**Small molecules in stool of healthy first-degree relatives of people with Crohn's disease [1-201 of 603]**

Stool samples from healthy relatives of people with Crohn's disease were frozen soon after collection and profiled by untargeted liquid chromatography–tandem mass spectrometry. The relatives belong to a prospective cohort built to find gut features that precede the disease. Faecal metabolites come from diet, from host secretions and from the gut microbial community.

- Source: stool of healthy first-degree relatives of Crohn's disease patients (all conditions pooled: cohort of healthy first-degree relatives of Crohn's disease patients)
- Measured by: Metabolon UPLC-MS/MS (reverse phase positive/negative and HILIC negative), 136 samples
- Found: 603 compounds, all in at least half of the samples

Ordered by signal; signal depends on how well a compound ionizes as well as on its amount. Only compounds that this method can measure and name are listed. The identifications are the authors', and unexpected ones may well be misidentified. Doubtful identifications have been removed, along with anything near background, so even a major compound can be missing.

molecule	found in
Palmitic acid	136/136
Oleic acid or Vaccenic acid	136/136
Stearic acid	136/136
Isoleucine	136/136
Leucine	136/136
Glutamic acid	136/136
5-Aminovaleric acid betaine	136/136
10-Hydroxystearic acid	136/136
Phenylalanine	136/136
Valine	136/136
Lysine	136/136
Methionine	135/136
Citrulline	136/136
Proline	136/136
Alanine	136/136
Deoxycarnitine	136/136
Lithocholic acid	136/136
N,N-Dimethylalanine	132/136
Deoxycholic acid	131/136
Pi-Methylimidazoleacetic acid	136/136
Tyrosine	136/136
Nicotinic acid	136/136
Pipecolic acid	136/136
Threonine	136/136
gamma-Tocopherol or beta-Tocopherol	136/136
Aspartic acid	136/136
alpha-Tocopherol	136/136
Glutamine	136/136
Cholest-4-en-3-one	136/136
Myristic acid	136/136
Tryptophan	136/136
N-Methylproline	136/136
Pheophytin a	136/136
Serine	136/136
Arginine	136/136
Pentadecanoic acid	136/136
DG 18:1_18:2	136/136
Xanthine	135/136
N-Acetylcadaverine	136/136
Pantothenic acid	136/136
Succinic acid	136/136
Choline	136/136
Solanidine	136/136
Sphinganine	136/136
Methionine sulfoxide	136/136
FA 18:3	136/136
5-Aminopentanoic acid	136/136
Urocanic acid	136/136
Carotene diol	136/136
Erythronic acid (tentative)	136/136
Methylsuccinic acid	136/136
Imidazolepropionic acid	136/136
N,N-Dimethyl-5-aminovaleric acid	135/136
Lauric acid	136/136
N-Acetylglucosamine or N-Acetylgalactosamine	136/136
Glycine	136/136
Palmitoleic acid	136/136
Gly-Val	136/136
Glucose	136/136
Butyric acid	136/136
Orotic acid	136/136
Asparagine	136/136
Sphingosine	136/136
N-Acetylglutamic acid	136/136
Glutaric acid	136/136
Cholesterol	136/136
Ornithine	136/136
2-Hydroxypalmitic acid	127/136
Cer 18:1;O2/16:0	134/136
Heptadecanoic acid	136/136
Pyridoxamine	136/136
Phosphate	136/136
Arachidic acid	136/136
Stachydrine	135/136
Cer 18:0;O3/16:0	136/136
DG 18:2_18:3 (tentative)	135/136
Malic acid	136/136
Cer 18:0;O2/16:0	136/136
Guanine	136/136
DG 18:1_18:1 (tentative)	136/136
N1-Acetylspermidine or N8-Acetylspermidine	136/136
Hydrocinnamic acid	136/136
Stigmastadienone	136/136
DG 16:0_18:2 (tentative)	136/136
2-Piperidone	136/136
Carnitine	136/136
N-Acetylhistamine	126/136
Thiamine	135/136
Valeric acid	136/136
MG 18:1	136/136
Oxindole	136/136
3-Hydroxy-3-methylglutaric acid	136/136
Dehydrolithocholic acid	133/136
Isovaleric acid	134/136
Gly-Ile	136/136
Formiminoglutamic acid	136/136
Tricarballylic acid	136/136
Behenic acid (tentative)	136/136
N1,N8-Diacetylspermidine (tentative)	135/136
Gly-Leu	136/136
Cer 18:1;O2/18:0 (tentative)	134/136
12-Ketolithocholic acid	133/136
delta-Tocopherol	136/136
Glyceric acid	136/136
N-Acetylneuraminic acid	136/136
N-Acetylputrescine	136/136
N6,N6-Dimethyllysine	119/136
Nicotinic acid riboside	135/136
Norvaline	118/136
N6,N6,N6-Trimethyllysine	136/136
Gln-Leu	136/136
2-Hydroxynervonic acid (tentative)	135/136
Piperine	130/136
MG 18:2	136/136
D-Urobilin	136/136
Fructoselysine	136/136
Histidine	136/136
LPE 16:0	136/136
3-Methylhistidine	136/136
beta-Alanine	136/136
3-(3-Hydroxyphenyl)propanoic acid	105/136
beta-Sitosterol	136/136
Trigonelline	132/136
Cer 18:0;O2/18:0 (tentative)	135/136
gamma-Tocotrienol	136/136
4-Guanidinobutanoic acid	136/136
12alpha-Hydroxy-3-oxo-5beta-cholanoic acid	127/136
Uracil	135/136
Threonic acid	136/136
Hypoxanthine	136/136
4-(Methylamino)butanoic acid	114/136
N2-Acetylornithine	136/136
Malonic acid	136/136
Oleoyl ethanolamide	135/136
Methylmalonic acid	135/136
Quinic acid	136/136
Imidazoleacetic acid	136/136
SPB 16:0;O2 (tentative)	136/136
Fumaric acid	136/136
N-Acetylglutamine	136/136
beta-Cryptoxanthin	136/136
Azelaic acid	136/136
2-Oxoglutaric acid	135/136
Glycerophosphoglycerol	136/136
Coprostanol	124/136
Oxindole-3-acetic acid	134/136
SM 34:1;O2	136/136
Capric acid	135/136
N-Carbamoylputrescine	135/136
Thymine	135/136
N-Acetylproline	136/136
Hydroxyproline	133/136
Arabonic acid or Xylonic acid	136/136
Stearoyl ethanolamide	136/136
LPC 16:0	136/136
Adipic acid	136/136
N-Acetylarginine	136/136
CAR 20:1 (tentative)	136/136
Galacturonic acid	128/136
4-Pyridoxic acid	136/136
CAR 18:0	109/136
FAHFA 18:1/18:0;O	130/136
Sulfate (tentative)	136/136
Fucose	136/136
Methyl phosphate	136/136
DG 18:3_18:3 (tentative)	129/136
Phenylacetic acid	136/136
Ethylmalonic acid	136/136
Ribose	125/136
Bilirubin	134/136
Pyroglutamic acid	136/136
Taurine	134/136
2-Oxoglutaramic acid (tentative)	135/136
CAR 20:0 (tentative)	130/136
Enterolactone	135/136
PC 16:0_18:1	136/136
Cytidine	136/136
Val-Leu	133/136
Ribulonic acid or Xylulonic acid or Lyxonic acid (tentative)	136/136
alpha-Tocotrienol	136/136
Cer 38:1;O2 (tentative)	132/136
Sedoheptulose	136/136
Glycerol	136/136
Phytosphingosine	136/136
FA 14:1	136/136
3-Methylglutaric acid or 2-Methylglutaric acid	136/136
Arachidonic acid	136/136
Uric acid	136/136
Palmitoylethanolamide	135/136
Glycerophosphoethanolamine	135/136
Campesterol	133/136
N-Acetylhistidine	136/136
Cer 32:1;O2 (tentative)	136/136
Adenine	136/136
Pyridoxal	136/136
Nicotinamide riboside	131/136
HexCer 18:1;O2/16:0	135/136
Nervonic acid (tentative)	136/136
Deoxyinosine	136/136
Creatine	136/136
FA 20:3	125/136

Long-chain fatty acids and free amino acids head the list. Bacterial products rank high, among them 10-hydroxystearic acid (made when bacteria hydrate oleic acid), 5-aminovaleric acid betaine, and the secondary bile acids lithocholic and deoxycholic acid, which bacteria form from host primary bile acids. Plant-derived compounds such as pheophytin a (from dietary chlorophyll) and solanidine (from potatoes) show the contribution of diet.